Metabolites identified in horse blood plasma by positive-mode reverse-phase LC-MS in horses exposed on pasture to sycamore maple toxins

Plasma was sampled from horses exposed on pasture to hypoglycin A, a sycamore maple toxin. Some of these horses had clinical atypical myopathy, a severe rhabdomyolysis, and the others were healthy horses grazing the same pasture. The toxin's metabolite inhibits acyl-CoA dehydrogenases, which are needed to oxidize fatty acids and to break down branched-chain amino acids. The compounds listed were confirmed against standards in positive ionization mode, with all horses considered together.

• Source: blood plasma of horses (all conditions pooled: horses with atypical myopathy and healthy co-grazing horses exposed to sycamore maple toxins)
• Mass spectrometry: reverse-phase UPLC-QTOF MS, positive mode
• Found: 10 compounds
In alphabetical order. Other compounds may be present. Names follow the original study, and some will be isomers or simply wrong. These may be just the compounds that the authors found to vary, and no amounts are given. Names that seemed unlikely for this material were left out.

CAR 16:0; CAR 2:0; CAR 3:0; CAR 4:0; CAR 6:0; Carnitine; Hippuric acid; Isovalerylcarnitine; Tryptophan; Uric acid.

Most of the identified compounds are carnitine and its acyl esters, which range from acetylcarnitine to palmitoylcarnitine and include isovalerylcarnitine, a product of leucine breakdown. Acylcarnitines carry fatty acyl groups into mitochondria. Their profile is a standard readout of blocked beta-oxidation, but this list pools affected and healthy horses.